## Polar serum metabolites in human endurance athletes after maximal cycling exercise versus at rest

Male endurance athletes gave fasting venous serum at rest and again five minutes after a graded cycling test to exhaustion. The serum was profiled by untargeted LC-MS/MS in positive mode, using conditions suited to hydrophilic compounds such as amino acids, their derivatives, small organic acids and phosphate. During maximal effort, muscle relies increasingly on glycolysis and breaks down phosphocreatine and ATP, which releases inorganic phosphate.

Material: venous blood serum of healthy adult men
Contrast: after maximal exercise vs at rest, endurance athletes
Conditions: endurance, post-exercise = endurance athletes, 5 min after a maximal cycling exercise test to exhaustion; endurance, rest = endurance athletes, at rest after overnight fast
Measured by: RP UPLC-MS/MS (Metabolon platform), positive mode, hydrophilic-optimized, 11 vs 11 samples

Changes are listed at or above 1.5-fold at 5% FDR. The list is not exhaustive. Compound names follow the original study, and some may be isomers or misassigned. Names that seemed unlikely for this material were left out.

Of 243 compounds tested, 7 were higher and 4 lower in “endurance, post-exercise” than in “endurance, rest”.

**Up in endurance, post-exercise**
Succinic acid; 3.9-fold, 11/11 agree
Phosphate; 2.4-fold, 11/11 agree
N-Acetylleucine; 1.8-fold, 11/11 agree
N-Acetylglutamine; 1.7-fold, 11/11 agree
Argininosuccinic acid; 1.7-fold, 11/11 agree
Glutamic acid; 1.7-fold, 10/11 agree
N-Acetylproline; 1.5-fold, 11/11 agree

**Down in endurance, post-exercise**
Cysteinesulfinic acid; 2.7-fold, 10/11 agree
Spermidine; 2.2-fold, 11/11 agree
Glycerophosphocholine; 1.6-fold, 10/11 agree
Oxindolylalanine; 1.5-fold, 11/11 agree

Succinate, a citric acid cycle intermediate, shows the largest rise, alongside inorganic phosphate, glutamate and several N-acetylated amino acids. Cysteine sulfinic acid and spermidine fall. All groups show a similar shift after the test, so it reflects the acute exhaustive effort.